## Plasma bile acids in Parkinson's disease compared with healthy controls

Plasma from people with Parkinson's disease and from healthy controls was analysed by targeted LC-MS/MS for bile acids. The study aimed to confirm bile acid changes seen in an earlier cohort and to relate them to gut bacterial bile salt hydrolase, the enzyme that removes glycine or taurine from conjugated bile acids. Secondary bile acids such as deoxycholic and lithocholic acid are made only by gut bacteria, so their plasma levels partly reflect intestinal microbial activity.

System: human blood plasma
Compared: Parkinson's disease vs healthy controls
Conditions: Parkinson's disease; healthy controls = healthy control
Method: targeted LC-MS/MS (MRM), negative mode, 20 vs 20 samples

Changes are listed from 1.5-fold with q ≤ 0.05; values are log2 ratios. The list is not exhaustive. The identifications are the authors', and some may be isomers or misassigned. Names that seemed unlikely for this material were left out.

Of 43 compounds tested, 13 were higher and none lower in “Parkinson's disease” than in “healthy controls”.

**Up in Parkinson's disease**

| metabolite | log2 fold change | replicates agreeing |
| --- | --- | --- |
| Deoxycholic acid 3-sulfate | +2.5 | 14/16 |
| Glycodeoxycholic acid | +2.4 | 20/20 |
| Deoxycholic acid | +2.1 | 20/20 |
| Taurodeoxycholic acid | +1.9 | 20/20 |
| 3beta-Glycocholic acid | +1.8 | 20/20 |
| Tauro-alpha-muricholic acid | +1.7 | 17/20 |
| 12-Ketolithocholic acid | +1.5 | 15/15 |
| Lithocholic acid 3-sulfate | +1.4 | 15/18 |
| Taurolithocholic acid 3-sulfate | +1.1 | 16/20 |
| Taurochenodeoxycholic acid | +1.0 | 17/20 |
| 12alpha-Hydroxy-3-oxo-5beta-cholanoic acid | +0.9 | 19/20 |
| Sulfolithocholylglycine | +0.9 | 16/20 |
| Lithocholic acid | +0.8 | 16/20 |

Most of the compounds that rise belong to two secondary bile acid families. One is deoxycholic acid, with its glycine, taurine and sulfate conjugates and its oxidized forms. The other is lithocholic acid and its sulfated conjugates. Both families are products of bacterial 7α-dehydroxylation, but diet, bowel transit and anti-parkinsonian medication could also influence these levels.